BMP 18:2_18:2

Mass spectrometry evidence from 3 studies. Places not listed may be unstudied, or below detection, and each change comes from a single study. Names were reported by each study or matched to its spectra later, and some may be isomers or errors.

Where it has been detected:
• heart (Mus musculus)	1 study
• liver (Mus musculus)	1 study
• kidney (Mus musculus)	1 study

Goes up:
• kidneys of 8-month-old female C57BL/6J mice; high-fat diet vs normal control chow: 1.6x (n=3)

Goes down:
• heart tissue of mice; two-hit HFpEF (high-fat diet + L-NAME) vs control: 2.2x (n=3)